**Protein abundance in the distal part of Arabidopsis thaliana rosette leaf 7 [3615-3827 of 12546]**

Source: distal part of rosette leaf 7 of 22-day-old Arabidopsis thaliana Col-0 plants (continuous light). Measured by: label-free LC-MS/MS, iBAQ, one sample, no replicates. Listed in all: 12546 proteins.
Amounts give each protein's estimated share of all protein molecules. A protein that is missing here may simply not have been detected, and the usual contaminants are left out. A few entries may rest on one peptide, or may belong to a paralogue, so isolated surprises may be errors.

DHAPRD (Glycerol-3-phosphate dehydrogenase [NAD(+)] 1, chloroplastic): 20 ppm; CBSCBSPB3 (CBS domain-containing protein CBSCBSPB3): 20 ppm; At3g02740 (Peptidase A1 domain-containing protein): 20 ppm; At1g64430 (AT1G64430 protein): 20 ppm; At4g13710 (Probable pectate lyase 15): 20 ppm; I-2 (Protein phosphatase inhibitor 2): 20 ppm; CKA2 (Casein kinase II subunit alpha-2): 20 ppm; NIFU2 (NifU-like protein 2, chloroplastic): 20 ppm; At3g01060 (Lysine-tRNA ligase): 20 ppm; ARO2: 20 ppm.
FTSHI5 (Probable inactive ATP-dependent zinc metalloprotease FTSHI 5, chloroplastic): 20 ppm; CBSCBSPB4: 20 ppm; At3g61080 (Protein-ribulosamine 3-kinase, chloroplastic): 20 ppm; BSK2 (Serine/threonine-protein kinase BSK2): 20 ppm; At4g34150 (At4g34150): 20 ppm; At5g64400 ((thale cress) hypothetical protein): 20 ppm; MBD11 (Methyl-CpG-binding domain-containing protein 11): 20 ppm; CDKF-1 (Cyclin-dependent kinase F-1): 20 ppm; At1g67950 (RRM domain-containing protein): 20 ppm; KEA3 (K(+) efflux antiporter 3, chloroplastic): 20 ppm.
At1g66070 (Eukaryotic translation initiation factor 3 subunit J): 20 ppm; NHD1 (Sodium/proton antiporter 1): 20 ppm; At4g38550 (Phospholipase-like protein (PEARLI 4) family protein): 20 ppm; GSTZ1 (Glutathione S-transferase Z1): 20 ppm; EFTS (Elongation factor Ts, mitochondrial): 20 ppm; CYP71B5 (Cytochrome P450 71B5): 20 ppm; At4g36390 (CDK5RAP1-like protein): 20 ppm; PBB2 (Proteasome subunit beta type-7-B): 20 ppm; SNX2A (Sorting nexin 2A): 20 ppm; UGT74F2 (UDP-glycosyltransferase 74F2): 20 ppm.
GMII (Alpha-mannosidase 2): 20 ppm; AL3 (PHD finger protein ALFIN-LIKE 3): 20 ppm; NPF2.11 (Protein NRT1/ PTR FAMILY 2.11): 20 ppm; NUDT20 (Nudix hydrolase 20, chloroplastic): 20 ppm; DHNAT1 (1,4-dihydroxy-2-naphthoyl-CoA thioesterase 1): 20 ppm; At3g45190 (SIT4 phosphatase-associated family protein): 20 ppm; TRX4 (Thioredoxin H4): 20 ppm; At1g04850 (UBA domain-containing protein): 20 ppm; At3g10840 (Alpha/beta-Hydrolases superfamily protein): 19 ppm; APL2 (Glucose-1-phosphate adenylyltransferase large subunit 2, chloroplastic): 19 ppm.
AT3G15690: 19 ppm; At3g03270 ((thale cress) hypothetical protein): 19 ppm; At4g38930 (Ubiquitin fusion degradation UFD1 family protein): 19 ppm; PUB1 (Probable ubiquitin conjugation factor E4): 19 ppm; At4g18930 (Cyclic phosphodiesterase): 19 ppm; RD29A (Low-temperature-induced 78 kDa protein): 19 ppm; At1g22180 (CRAL-TRIO domain-containing protein): 19 ppm; At2g37400 (Uncharacterized protein): 19 ppm; UEV1A (Ubiquitin-conjugating enzyme E2 variant 1A): 19 ppm; FIM5 (Fimbrin-5): 19 ppm.
At3g14920 (Peptide N-acetyl-beta-D-glucosaminyl asparaginase amidase A N-terminal domain-containing protein): 19 ppm; CLPD (Chaperone protein ClpD, chloroplastic): 19 ppm; SCPL50 (Serine carboxypeptidase-like 50): 19 ppm; LRS1: 19 ppm; AAE5 (Probable acyl-activating enzyme 5, peroxisomal): 19 ppm; RBX1A (RING-box protein 1a): 19 ppm; At4g21110 (AT4g21110/F7J7_50): 19 ppm; At1g07360 (Zinc finger CCCH domain-containing protein 4): 19 ppm; KDSA2 (2-dehydro-3-deoxyphosphooctonate aldolase 2): 19 ppm; PCNA2 (Proliferating cell nuclear antigen 2): 19 ppm.
At4g29490 (Xaa-Pro dipeptidase): 19 ppm; DCL (Protein DCL homolog, chloroplastic): 19 ppm; SEC15B (Exocyst complex component SEC15B): 19 ppm; VTI11 (Vesicle transport v-SNARE 11): 19 ppm; At4g00560 (NAD(P)-binding Rossmann-fold superfamily protein): 19 ppm; UBC35 (Ubiquitin-conjugating enzyme E2 35): 19 ppm; RABE1A (Ras-related protein RABE1a): 19 ppm; At1g08370 (mRNA-decapping enzyme-like protein): 19 ppm; MOS11 (Protein MODIFIER OF SNC1 11): 19 ppm; At5g06660 (Calcium load-activated calcium channel): 19 ppm.
RD21B (Probable cysteine protease RD21B): 19 ppm; FOLB2 (Dihydroneopterin aldolase 2): 19 ppm; AT5G23760: 19 ppm; At5g09620 (Octicosapeptide/Phox/Bem1p family protein): 19 ppm; UGT73B2 (UDP-glucosyl transferase 73B2): 19 ppm; CTF2B: 19 ppm; AT5G13240: 19 ppm; At2g25310 (ER membrane protein complex subunit-like protein (DUF2012)): 19 ppm; VPS53 (Vacuolar protein sorting-associated protein 53 A): 19 ppm; OS9 (Protein OS-9 homolog): 19 ppm.
MDH2 (Malate dehydrogenase 2, cytoplasmic): 19 ppm; HMGB3 (High mobility group B protein 3): 19 ppm; ycf2-A (Protein Ycf2): 19 ppm; PBL11 (Probable serine/threonine-protein kinase PBL11): 19 ppm; At3g54440 (beta-galactosidase): 19 ppm; At3g08780 (AT3g08780/F17O14_25): 19 ppm; At3g54760 (Dentin sialophosphoprotein-like protein): 19 ppm; At4g03200 (Uncharacterized protein At4g03200): 19 ppm; AT4G29260: 19 ppm; HPD (4-hydroxyphenylpyruvate dioxygenase): 19 ppm.
SH3P1 (SH3 domain-containing protein 1): 19 ppm; APY1 (Apyrase 1): 19 ppm; FIS1A (Mitochondrial fission 1 protein A): 19 ppm; ADF1 (Actin-depolymerizing factor 1): 19 ppm; At4g21660 (Spliceosome associated protein-like): 19 ppm; SKIP (SNW/SKI-interacting protein): 19 ppm; SEC5A (Exocyst complex component SEC5A): 19 ppm; AT5G16550: 19 ppm; CSN1 (COP9 signalosome complex subunit 1): 19 ppm; PNSB3 (Photosynthetic NDH subunit of subcomplex B 3, chloroplastic): 19 ppm.
MSRA1 (Peptide methionine sulfoxide reductase A1): 19 ppm; RBG6 (Small ribosomal subunit protein mS86): 19 ppm; ACCT1 (Acetyl-CoA acetyltransferase 1): 19 ppm; NRPB5A (DNA-directed RNA polymerases II and IV subunit 5A): 19 ppm; RBP47B (Polyadenylate-binding protein RBP47B): 19 ppm; SH3P2 (SH3 domain-containing protein 2): 19 ppm; AT5G47860: 19 ppm; UGT89A2 (UDP-glycosyltransferase 89A2): 19 ppm; TOL3 (TOM1-like protein 3): 19 ppm; At3g03150 ((thale cress) hypothetical protein): 19 ppm.
DF1 (Trihelix transcription factor DF1): 19 ppm; MTACP1 (Acyl carrier protein 1, mitochondrial): 19 ppm; XI-K (Myosin-17): 19 ppm; At1g32520 (Uncharacterized protein At1g32520): 19 ppm; GAUT7 (Probable galacturonosyltransferase 7): 19 ppm; RABD1 (Ras-related protein RABD1): 19 ppm; UBA2A (UBP1-associated protein 2A): 19 ppm; HMA1 (Probable cadmium/zinc-transporting ATPase HMA1, chloroplastic): 19 ppm; VPS11 (Vacuolar protein-sorting-associated protein 11 homolog): 19 ppm; DAD1 (Dolichyl-diphosphooligosaccharide--protein glycosyltransferase subunit DAD1): 19 ppm.
VHA-E3 (V-type proton ATPase subunit E3): 19 ppm; FHY (Bifunctional riboflavin kinase/FMN phosphatase): 19 ppm; RPS4D (Small ribosomal subunit protein eS4x): 19 ppm; UCH2 (Ubiquitin carboxyl-terminal hydrolase 2): 19 ppm; TRM112B (Multifunctional methyltransferase subunit TRM112 homolog B): 19 ppm; At3g18050 ((thale cress) hypothetical protein): 19 ppm; At3g57990 (Uncharacterized protein): 19 ppm; PVA41 (Vesicle-associated protein 4-1): 19 ppm; At2g03640 (At2g03640): 19 ppm; RAR1 (Cysteine and histidine-rich domain-containing protein RAR1): 19 ppm.
At1g56423 (Uncharacterized protein): 18 ppm; At3g01660 (At3g01660): 18 ppm; UGT92A1 (UDP-glycosyltransferase 92A1): 18 ppm; PECT1 (Ethanolamine-phosphate cytidylyltransferase): 18 ppm; BGLU31 (Beta-glucosidase 31): 18 ppm; C50 (Chaperone protein dnaJ 50): 18 ppm; SPP3B (Probable sucrose-phosphatase 3b): 18 ppm; TED6 (Protein TRACHEARY ELEMENT DIFFERENTIATION-RELATED 6): 18 ppm; PDR2 (Probable manganese-transporting ATPase PDR2): 18 ppm; At1g56700 (Peptidase C15, pyroglutamyl peptidase I-like protein): 18 ppm.
HDT4 (Histone deacetylase HDT4): 18 ppm; At5g11280 ((thale cress) hypothetical protein): 18 ppm; At4g37210 (Tetratricopeptide SHNi-TPR domain-containing protein): 18 ppm; PRS1 (Ribose-phosphate pyrophosphokinase 1, chloroplastic): 18 ppm; PAO5 (Probable polyamine oxidase 5): 18 ppm; At1g51560 (CREG-like beta-barrel domain-containing protein): 18 ppm; RDL2 (Probable cysteine protease RDL2): 18 ppm; At1g07040 (2-oxoadipate dioxygenase/decarboxylase, chloroplastic): 18 ppm; At4g18465 (Probable pre-mRNA-splicing factor ATP-dependent RNA helicase DEAH9): 18 ppm; TS2 (Threonine synthase 2, chloroplastic): 18 ppm.
RH39 (DEAD-box ATP-dependent RNA helicase 39): 18 ppm; FCLY (Farnesylcysteine lyase): 18 ppm; MKK5 (Mitogen-activated protein kinase kinase 5): 18 ppm; At1g26690 (Transmembrane emp24 domain-containing protein p24delta9): 18 ppm; At4g34412 (At4g34412): 18 ppm; VCL1 (Protein VACUOLELESS1): 18 ppm; PFD1 (Prefoldin subunit 1): 18 ppm; CALS9 (Callose synthase 9): 18 ppm; At4g01130 (GDSL esterase/lipase At4g01130): 18 ppm; At4g23470 (PLAC8 family protein): 18 ppm.
RIBA3 (Monofunctional riboflavin biosynthesis protein RIBA 3, chloroplastic): 18 ppm; COG7 (Conserved oligomeric Golgi complex subunit 7): 18 ppm; At5g15610 (Uncharacterized protein At5g15610): 18 ppm; NUA (Nuclear-pore anchor): 18 ppm; At4g15520 (tRNA/rRNA methyltransferase SpoU type domain-containing protein): 18 ppm; SCAMP3 (Secretory carrier-associated membrane protein 3): 18 ppm; At1g59600 (ZCW7): 18 ppm; NUP155 (Nuclear pore complex protein NUP155): 18 ppm; GAPCP1 (Glyceraldehyde-3-phosphate dehydrogenase GAPCP1, chloroplastic): 18 ppm; At3g19508 (LYR motif-containing protein At3g19508): 18 ppm.
P58IPK (DnaJ protein P58IPK homolog): 18 ppm; GGPPS9 (Geranylgeranyl pyrophosphate synthase 9, chloroplastic): 18 ppm; PXG4 (Probable peroxygenase 4): 18 ppm; At1g35340 (ATP-dependent protease La (LON) domain protein): 18 ppm; PAM68 (Protein PAM68, chloroplastic): 18 ppm; At4g39680 (SAP domain-containing protein): 18 ppm; ATJ15 (Chaperone protein dnaJ 15): 18 ppm; PRA1B4 (PRA1 family protein B4): 18 ppm; AGD6 (Probable ADP-ribosylation factor GTPase-activating protein AGD6): 18 ppm; At2g22400 (Uncharacterized protein At2g22400): 18 ppm.
At3g49140 (Uncharacterized protein At3g49140): 18 ppm; At2g42710 (Uncharacterized protein At2g42710): 18 ppm; IMPDH (Inosine-5'-monophosphate dehydrogenase 1): 18 ppm; RALFL34 (Protein RALF-like 34): 18 ppm; At2g34160 (Uncharacterized protein At2g34160): 18 ppm; At1g66250 (Glucan endo-1,3-beta-glucosidase 2): 18 ppm; AT1G34220: 18 ppm; TDX (TPR repeat-containing thioredoxin TDX): 18 ppm; At5g22200 (Late embryogenesis abundant (LEA) hydroxyproline-rich glycoprotein family): 18 ppm; At1g72020 (TonB-dependent heme receptor A): 18 ppm.
At2g29300 (Tropinone reductase homolog At2g29300): 18 ppm; At5g42770 ((thale cress) hypothetical protein): 18 ppm; HMGB4 (High mobility group B protein 4): 18 ppm; At2g19780 (Cell wall hydroxyproline-rich glycoprotein): 18 ppm; HMGB2 (High mobility group B protein 2): 18 ppm; RPP13L4 (Disease resistance RPP13-like protein 4): 18 ppm; SSL5 (Protein STRICTOSIDINE SYNTHASE-LIKE 5): 18 ppm; AT5G02710: 18 ppm; TIP41L (TIP41-like protein): 18 ppm; At3g05230 (Signal peptidase complex subunit 3A): 18 ppm.
At5g59540 (1-aminocyclopropane-1-carboxylate oxidase homolog 12): 18 ppm; PRP4 (Proline-rich protein 4): 18 ppm; ATG8A (Autophagy-related protein 8a): 18 ppm; ABCB19 (ABC transporter B family member 19): 18 ppm; AT4G38350: 18 ppm; NUP93A (Nuclear pore complex protein NUP93A): 18 ppm; IPS3 (Probable inositol 3-phosphate synthase isozyme 3): 18 ppm; KIN14B (Kinesin-like protein KIN-14B): 18 ppm; CBSCBS2 (SNF1-related protein kinase regulatory subunit gamma-1-like): 18 ppm; RPN1B (26S proteasome non-ATPase regulatory subunit 2 homolog B): 18 ppm.
LACS7 (Long chain acyl-CoA synthetase 7, peroxisomal): 18 ppm; ILL1 (IAA-amino acid hydrolase ILR1-like 1): 18 ppm; CLPS3 (Protein CLP1 homolog): 18 ppm.